== Phospholipid, sphingolipid and cholesteryl ester species in mouse liver ==

Livers from wild-type and Cox14 M19I mutant C57BL/6N mice were extracted with internal standards for each lipid class and analysed by shotgun lipidomics. Species were identified by precursor-ion and neutral-loss scans specific to each class. The mutation impairs COX14, a factor needed to translate the mitochondrially encoded complex IV subunit COX1. It models a patient's complex IV deficiency.

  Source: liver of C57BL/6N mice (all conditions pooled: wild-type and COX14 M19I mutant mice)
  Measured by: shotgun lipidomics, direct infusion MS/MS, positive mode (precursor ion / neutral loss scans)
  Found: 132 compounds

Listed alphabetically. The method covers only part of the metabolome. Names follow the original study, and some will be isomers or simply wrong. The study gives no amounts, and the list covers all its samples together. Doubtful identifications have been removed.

  CE 16:0
  CE 16:1
  CE 18:0
  CE 18:1
  CE 18:2
  CE 18:3
  CE 20:3
  CE 20:4
  CE 22:5
  CE 22:6
  Cer 34:1;O2
  Cer 36:1;O2
  Cer 40:1;O2
  Cer 40:2;O2
  Cer 42:1;O2
  Cer 42:2;O2
  HexCer 34:1;O2
  HexCer 40:1;O2
  HexCer 42:1;O2
  HexCer 42:2;O2
  LPC 14:0
  LPC 16:0
  LPC 16:1
  LPC 18:0
  LPC 18:1
  LPC 18:2
  LPC 20:3
  LPC 20:4
  LPC 22:6
  PA 34:1
  PA 34:2
  PA 36:1
  PA 36:2
  PA 36:4
  PA 38:4
  PC 32:0
  PC 32:1
  PC 32:2
  PC 34:0
  PC 34:1
  PC 34:2
  PC 34:3
  PC 36:0
  PC 36:1
  PC 36:2
  PC 36:3
  PC 36:4
  PC 36:5
  PC 38:3
  PC 38:4
  PC 38:5
  PC 38:6
  PC 40:4
  PC 40:5
  PC 40:6
  PC 40:7
  PC O-34:1
  PC O-34:2
  PC O-36:4
  PE 32:1
  PE 34:1
  PE 34:2
  PE 36:1
  PE 36:2
  PE 36:3
  PE 36:4
  PE 38:3
  PE 38:4
  PE 38:5
  PE 38:6
  PE 40:4
  PE 40:5
  PE 40:6
  PE 40:7
  PE O-34:1
  PE O-34:2
  PE O-36:2
  PE O-36:3
  PE O-36:4
  PE O-36:5
  PE O-38:4
  PE O-38:5
  PE O-38:6
  PE O-40:5
  PE O-40:6
  PG 32:0
  PG 32:1
  PG 34:1
  PG 34:2
  PG 36:1
  PG 36:2
  PG 36:3
  PG 36:4
  PG 38:4
  PG 38:5
  PG 38:6
  PI 34:1
  PI 34:2
  PI 36:1
  PI 36:2
  PI 36:3
  PI 36:4
  PI 38:3
  PI 38:4
  PI 38:5
  PI 40:4
  PI 40:5
  PI 40:6
  PS 34:1
  PS 34:2
  PS 36:1
  PS 36:2
  PS 36:4
  PS 38:3
  PS 38:4
  PS 38:5
  PS 38:6
  PS 40:4
  PS 40:5
  PS 40:6
  SM 34:0;O2
  SM 34:1;O2
  SM 34:2;O2
  SM 36:1;O2
  SM 36:2;O2
  SM 38:1;O2
  SM 38:2;O2
  SM 40:1;O2
  SM 40:2;O2
  SM 42:1;O2
  SM 42:2;O2
  SM 42:3;O2

The list covers the main membrane glycerophospholipid classes (PC, PE, PI, PS, PG and PA, with lysophosphatidylcholines and ether-linked PC and PE) together with sphingomyelins, ceramides, hexosylceramides and cholesteryl esters. Ceramides and sphingomyelins with very long chains, such as 42:1 and 42:2, fit the very-long-chain ceramide synthesis known in liver. Species are given as summed chain composition, not as individual acyl chains.